# SM 43:2;O2

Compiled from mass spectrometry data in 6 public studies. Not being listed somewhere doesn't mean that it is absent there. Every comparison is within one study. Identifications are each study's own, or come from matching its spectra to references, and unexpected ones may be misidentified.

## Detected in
blood serum (Homo sapiens): 2 studies
skeletal muscle (Homo sapiens): 1 study
breast milk (Homo sapiens): 1 study
lung (Homo sapiens): 1 study
alveolar macrophages (Mus musculus): 1 study